== Metabolites detected in fruits of Piper sarmentosum (positive-ion LC-MS) ==

Piper sarmentosum belongs to the pepper family and produces amide alkaloids such as piperlongumine, which the study links mainly to flowers and fruits. Fruits from four-year-old cultivated plants were freeze-dried, extracted in cold 70% methanol and profiled by untargeted reverse-phase LC-MS/MS in positive-ion mode.

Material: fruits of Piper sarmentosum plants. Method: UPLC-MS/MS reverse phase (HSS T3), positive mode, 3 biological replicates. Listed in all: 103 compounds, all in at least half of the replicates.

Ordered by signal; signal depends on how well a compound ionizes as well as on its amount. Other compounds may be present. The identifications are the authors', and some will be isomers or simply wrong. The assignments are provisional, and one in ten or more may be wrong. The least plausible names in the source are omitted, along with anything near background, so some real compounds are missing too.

1. Tryptophan
2. Moupinamide
3. LPC 18:1
4. LPC 18:3
5. Raffinose
6. LPC 16:0
7. Choline
8. Pipericine
9. Pheophorbide A
10. Phytosphingosine
11. Ala-Phe
12. Ferulic acid
13. N-p-Coumaroyltyramine
14. Glycerophosphocholine
15. Tyrosine
16. Leucine
17. Adenosine
18. Coniferyl aldehyde
19. Trigonelline
20. Anthranilic acid
21. Val-Phe
22. Methionine sulfoxide
23. Tyramine
24. Phosphocholine
25. Mannose 6-phosphate
26. Met-Trp
27. Ser-Leu
28. Asparagine
29. Urea
30. LPC 18:2
31. Deoxyadenosine
32. MG 18:2
33. S-Adenosylmethionine
34. Piperlonguminine
35. Ala-His
36. Guanine
37. Ser-Gly
38. Val-Ala
39. Adenine
40. Tyr-Met
41. 2-Phenylethanol
42. Phe-Pro
43. Methionine
44. gamma-Glu-Ala
45. Histidine
46. Nicotinamide
47. Phe-Leu
48. MGDG 18:3_18:3
49. 2'-Deoxyinosine
50. Thr-Phe
51. 3,4,5-Trimethoxycinnamic acid
52. Val-Ser
53. Sphinganine
54. MG 16:0
55. Apigenin
56. Arginine
57. Thymidine
58. Tyr-Ala
59. Pro-Leu
60. Allantoic acid
61. Trp-Ser
62. Met-Pro
63. Pipecolic acid
64. 1,3-Diaminopropane
65. Glutamic acid
66. (E)-1-Cinnamoylpyrrolidine
67. Abscisic acid
68. LPE 18:2
69. Syringic acid
70. Ala-Lys
71. PC 18:3_18:3
72. Glu-Phe
73. Tyr-Asn
74. Tyr-Val
75. Guanosine
76. Cinnamic acid
77. Fumaric acid
78. Sinapic acid
79. PC 18:2_18:3
80. dAMP
81. PE 18:2_18:2
82. Ser-Phe
83. Phe-Gly
84. gamma-Glu-Cys
85. (6E)-Piperamide-C7:1
86. Pyroglutamic acid
87. Palmitoleic acid
88. Aspartic acid
89. Tyr-Ile
90. Trp-Gly
91. Inosine
92. Pyridoxal
93. 3,4-Dihydroxybenzaldehyde
94. FMN
95. AMP
96. Citric acid
97. Quinic acid
98. Trp-Met
99. 1-(2,4-Dodecadienoyl)pyrrolidine
100. Trp-His
101. Arg-Pro
102. Pro-Ile
103. 2-Hydroxyglutaric acid

Tryptophan and moupinamide, a feruloyl-tyramine amide, give the strongest signals, followed by LPC 18:1 and LPC 18:3. Other phenolic amides and Piper alkaloids include N-p-coumaroyltyramine, pipericine and piperlonguminine, and the pheophorbide a signal is weaker here than in leaves.